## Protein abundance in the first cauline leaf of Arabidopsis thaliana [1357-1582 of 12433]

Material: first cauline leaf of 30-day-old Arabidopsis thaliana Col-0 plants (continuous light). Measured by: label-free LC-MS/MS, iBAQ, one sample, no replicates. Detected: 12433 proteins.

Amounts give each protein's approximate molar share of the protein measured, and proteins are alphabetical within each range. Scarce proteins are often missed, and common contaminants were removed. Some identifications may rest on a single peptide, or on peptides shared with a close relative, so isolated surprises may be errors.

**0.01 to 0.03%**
AAE15 (Long-chain-fatty-acid--[acyl-carrier-protein] ligase AEE15, chloroplastic); AARE (Acylamino-acid-releasing enzyme); ABCE2 (ABC transporter E family member 2); ACT1; ACX1 (Peroxisomal acyl-coenzyme A oxidase 1); AGP31 (Non-classical arabinogalactan protein 31); AGT2 (Alanine--glyoxylate aminotransferase 2 homolog 1, mitochondrial); AKHSDH1 (Bifunctional aspartokinase/homoserine dehydrogenase 1, chloroplastic); ALDH3F1 (Aldehyde dehydrogenase family 3 member F1); APS2 (ATP sulfurylase 2).
APT1 (Adenine phosphoribosyltransferase 1, chloroplastic); ASE2 (Amidophosphoribosyltransferase 2, chloroplastic); At1g09620 (Leucine--tRNA ligase, cytoplasmic); At1g31160 (HINT 2); At1g35537 (Defensin-like protein 32); At1g50450 (Saccharopine dehydrogenase NADP binding domain-containing protein); At1g51650 (ATP synthase subunit epsilon, mitochondrial); At1g54690 (Probable histone H2AXb); At1g65820 (Glutathione S-transferase 3, mitochondrial); At1g72640 (At1g72640).
At1g78820 (EP1-like glycoprotein 1); At2g03980 (GDSL esterase/lipase At2g03980); At2g17340 (Damage-control phosphatase At2g17340); At2g24280 (Alpha/beta-Hydrolases superfamily protein); At2g25830 (Probable transcriptional regulatory protein At2g25830); At2g30695 (peptidylprolyl isomerase); At2g35010 (Thioredoxin O1, mitochondrial); At2g35040 (MGS-like domain-containing protein); At2g40660 (Nucleic acid-binding, OB-fold-like protein); At2g44310 ((thale cress) hypothetical protein).
At3g09580 ((thale cress) hypothetical protein); At3g11780 (MD-2-related lipid recognition domain-containing protein / ML domain-containing protein); At3g20890 (RNA-binding (RRM/RBD/RNP motifs) family protein); At3g22845 (Transmembrane emp24 domain-containing protein p24beta3); At3g43540 (Initiation factor 4F subunit (DUF1350)); At3g47560 (Alpha/beta-Hydrolases superfamily protein); At3g51000 (soluble epoxide hydrolase); At3g51140 (DnaJ (DUF3353)); At3g56460 (Enoyl reductase (ER) domain-containing protein); At3g60810 ((thale cress) hypothetical protein).
At3g61260 (Uncharacterized protein At3g61260); At4g00165 (Putative lipid-binding protein At4g00165); At4g08240 (At4g08240); At4g15545 (Uncharacterized protein At4g15545); AT4G16060; At4g29680 (Alkaline-phosphatase-like family protein); At4g30220 (Probable small nuclear ribonucleoprotein F); At4g36750 (Probable NAD(P)H dehydrogenase (quinone) FQR1-like 2); At5g04830 ((thale cress) hypothetical protein); AT5G08540.
At5g09550 (Guanosine nucleotide diphosphate dissociation inhibitor At5g09550); AT5G13420; At5g17000 (2-alkenal reductase [NAD(P)(+)]); At5g48220 (indole-3-glycerol-phosphate synthase); AT5G54760; AT5G56350; AT5G59613; AT5G63620; At5g63680 (Pyruvate kinase); BFRUCT3 (Acid beta-fructofuranosidase 3, vacuolar).
BGLU18 (Beta-D-glucopyranosyl abscisate beta-glucosidase); BGLU26 (Beta-glucosidase 26, peroxisomal); BXL7 (Probable beta-D-xylosidase 7); CAP1 (Cyclase-associated protein 1); CCT1 (T-complex protein 1 subunit alpha); CCT2 (T-complex protein 1 subunit beta); CIB22 (NADH dehydrogenase [ubiquinone] 1 beta subcomplex subunit 9); CJD1 (Protein CHLOROPLAST J-LIKE DOMAIN 1, chloroplastic); CSP2 (Cold shock protein 2); CYP19-3 (Peptidyl-prolyl cis-trans isomerase CYP19-3).
CYP26-2 (Peptidyl-prolyl cis-trans isomerase CYP26-2, chloroplastic); CYP89A9 (Cytochrome P450 89A9); CYS1 (Cysteine proteinase inhibitor 1); DAPB1 (4-hydroxy-tetrahydrodipicolinate reductase 1, chloroplastic); DDI1 (Protein DNA-DAMAGE INDUCIBLE 1); DHQS (3-dehydroquinate synthase, chloroplastic); DPE1 (4-alpha-glucanotransferase DPE1, chloroplastic/amyloplastic); EMB86 (Alanine--tRNA ligase, chloroplastic/mitochondrial); ENODL14 (Early nodulin-like protein 14); ENODL17 (Early nodulin-like protein 17).
EXPA11 (Expansin-A11); FKBP62 (Peptidyl-prolyl cis-trans isomerase FKBP62); FLAP1 (FLUCTUATING-LIGHT-ACCLIMATION protein 1, chloroplastic); FPP3 (Filament-like plant protein 3); FTSZ1 (Cell division protein FtsZ homolog 1, chloroplastic); GATB (Glutamyl-tRNA(Gln) amidotransferase subunit B, chloroplastic/mitochondrial); GGAT2 (Glutamate--glyoxylate aminotransferase 2); GRF10 (14-3-3-like protein GF14 epsilon); GRF2 (14-3-3-like protein GF14 omega); GRF7 (14-3-3-like protein GF14 nu).
GWD1 (Alpha-glucan water dikinase 1, chloroplastic); HEXO1 (Beta-hexosaminidase 1); HIRD11 (Dehydrin HIRD11); IMDH3 (3-isopropylmalate dehydrogenase 3, chloroplastic); IMPA2 (Importin subunit alpha-2); KEA1 (K(+) efflux antiporter 1, chloroplastic); LACS8 (Long chain acyl-CoA synthetase 8); LHCA5 (Photosystem I chlorophyll a/b-binding protein 5, chloroplastic); LPR2 (Multicopper oxidase LPR2); LRK10L-2.6 (Protein SUPPRESSOR OF NPR1-1 CONSTITUTIVE 4).
MFP2 (Peroxisomal fatty acid beta-oxidation multifunctional protein MFP2); MLP43 (MLP-like protein 43); MPC3 (Mitochondrial pyruvate carrier 3); MT-CYB (Cytochrome b); NHL1 (NDR1/HIN1-like protein 1); NIFU1 (NifU-like protein 1, chloroplastic); OASC (Cysteine synthase, mitochondrial); PAB (Protein IN CHLOROPLAST ATPASE BIOGENESIS, chloroplastic); PAO (Pheophorbide a oxygenase, chloroplastic); PBB1 (Proteasome subunit beta type-7-A).
PCNA (Proliferating cellular nuclear antigen 1); PDCB4 (PLASMODESMATA CALLOSE-BINDING PROTEIN 4); PDIL5-2 (Protein disulfide-isomerase 5-2); PER32 (Peroxidase 32); PGDH3 (D-3-phosphoglycerate dehydrogenase 3, chloroplastic); PHOS34 (Universal stress protein PHOS34); PIN1 (Peptidyl-prolyl cis-trans isomerase Pin1); PK (Pyridoxal kinase); PPD5 (PsbP domain-containing protein 5, chloroplastic); PRA1B1 (PRA1 family protein B1).
PSAE2 (Photosystem I reaction center subunit IV B, chloroplastic); PTP1 (Protein-tyrosine-phosphatase PTP1); PYD3 (Beta-ureidopropionase); QCR7-1 (Cytochrome b-c1 complex subunit 7-1, mitochondrial); RABA1C (Ras-related protein RABA1c); RD19C (Probable cysteine protease RD19C); RICE1 (Protein RISC-INTERACTING CLEARING 3'-5' EXORIBONUCLEASE 1); ROS1 (DNA glycosylase/AP lyase ROS1); RPL13AA (Large ribosomal subunit protein uL13z); RPL19C (Large ribosomal subunit protein eL19y).
RPL27C (Large ribosomal subunit protein eL27x); RPL28 (Large ribosomal subunit protein bL28c); RPN12A (26S proteasome non-ATPase regulatory subunit 8 homolog A); RPP2B (Large ribosomal subunit protein P2y); rps14 (Small ribosomal subunit protein uS14c); RPS14A (Small ribosomal subunit protein uS11z); RPS7B (Small ribosomal subunit protein eS7y); RPT5B (26S proteasome regulatory subunit 6A homolog B); SBP1 (Selenium-binding protein 1); SBT1.6 (Subtilisin-like protease SBT1.6).
SCP2 (Sterol carrier protein 2); SCPL35 (Serine carboxypeptidase-like 35); SCY1 (Preprotein translocase subunit SCY1, chloroplastic); STN8 (Serine/threonine-protein kinase STN8, chloroplastic); SUFE1 (SufE-like protein 1, chloroplastic/mitochondrial); TGD5 (Protein TRIGALACTOSYLDIACYLGLYCEROL 5, chloroplastic); TIF3B1 (Eukaryotic translation initiation factor 3 subunit B); TMN12 (Transmembrane 9 superfamily member 12); TOC33 (Translocase of chloroplast 33, chloroplastic); TPPC (Probable trehalose-phosphate phosphatase C).
TPR4; TRX2 (Thioredoxin H2); UGT72B1 (UDP-glycosyltransferase 72B1); VAMP713 (Vesicle-associated membrane protein 713); VHA-F (V-type proton ATPase subunit F); VSP2 (Vegetative storage protein 2); VTE1 (Tocopherol cyclase, chloroplastic); ycf3 (Photosystem I assembly protein Ycf3).

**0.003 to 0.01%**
4CLL5 (Peroxisomal OPC-8:0-CoA ligase 1); ABCI7 (Protein ABCI7, chloroplastic); ALDH2C4 (Aldehyde dehydrogenase family 2 member C4); ARGAH1 (Arginase 1, mitochondrial); At1g02475 (Polyketide cyclase/dehydrase and lipid transport superfamily protein); At1g02816 (Uncharacterized protein); At1g21350 (At1g21350); At1g22280 (Probable protein phosphatase 2C 9); At1g55160 (WAS/WASL-interacting family protein); At1g77060 (Carboxyvinyl-carboxyphosphonate phosphorylmutase, chloroplastic); At2g04520 (Eukaryotic translation initiation factor 4C); AT2G18740; AT2G32090; At2g46540 (At2g46540/F11C10.23); At3g13560 (Glucan endo-1,3-beta-glucosidase 4); At3g20790 (NAD(P)-binding Rossmann-fold superfamily protein); At3g29185 (Uncharacterized protein At3g29185); AT3G52230; At4g16380 (Heavy metal transport/detoxification superfamily protein); At4g24350 (Phosphorylase superfamily protein); At4g24930 (Thylakoid lumenal 17.9 kDa protein, chloroplastic); At4g32940 (Vacuolar-processing enzyme gamma-isozyme); At5g04420 (Acyl-CoA-binding domain-containing protein); At5g14120 ((thale cress) hypothetical protein); At5g35970 (AT5G35970 protein); AT5G42070; At5g47890 (NADH dehydrogenase [ubiquinone] 1 alpha subcomplex subunit 2); At5g53850 (Probable bifunctional methylthioribulose-1-phosphate dehydratase/enolase-phosphatase E1); At5g63180 (Probable pectate lyase 22); BAG7 (BAG family molecular chaperone regulator 7).
CATHB2 (Cathepsin B-like protease 2); CGS1 (Cystathionine gamma-synthase 1, chloroplastic); CLB (Calcium-dependent lipid-binding protein); CLPD (Chaperone protein ClpD, chloroplastic); CRRSP55 (Cysteine-rich repeat secretory protein 55); DRP2B (Dynamin-2B); DSP4 (Phosphoglucan phosphatase DSP4, chloroplastic); EDD1 (Glycine--tRNA ligase, chloroplastic/mitochondrial 2); EMB1027 (Arginine--tRNA ligase, chloroplastic/mitochondrial); FAMT (Farnesoic acid carboxyl-O-methyltransferase); FDC2 (Ferredoxin C 2, chloroplastic); GLDH (L-galactono-1,4-lactone dehydrogenase, mitochondrial); GLN1-1 (Glutamine synthetase cytosolic isozyme 1-1); LSM2 (Sm-like protein LSM2); MDAR4 (Monodehydroascorbate reductase 4, peroxisomal); MED9 (Mediator of RNA polymerase II transcription subunit 9); MES3 (Methylesterase 3); MSBP1 (Membrane steroid-binding protein 1); ndhN (NAD(P)H-quinone oxidoreductase subunit N, chloroplastic); P5CSB (Delta-1-pyrroline-5-carboxylate synthase B); PAA1 (Proteasome subunit alpha type-6-A); PAB8 (Polyadenylate-binding protein 8); PEX11D (Peroxisomal membrane protein 11D); PFK5 (ATP-dependent 6-phosphofructokinase 5, chloroplastic); PGRL1B (PGR5-like protein 1B, chloroplastic); PHOS32 (Universal stress protein PHOS32); PHOT2 (Phototropin-2); RAD23C (Ubiquitin receptor RAD23c); RPL13AB (Large ribosomal subunit protein uL13y); RPN8A (26S proteasome non-ATPase regulatory subunit 7 homolog A).
SBT4.1 (Subtilisin-like protease SBT4.1); SHM3 (Serine hydroxymethyltransferase 3, chloroplastic); STR2 (Thiosulfate/3-mercaptopyruvate sulfurtransferase 2); TMN3 (Transmembrane 9 superfamily member 3); UGT74C1 (UDP-glycosyltransferase 74C1); VAMP721 (Vesicle-associated membrane protein 721); WHY3 (Single-stranded DNA-binding protein WHY3, chloroplastic); XK2 (Xylulose kinase 2).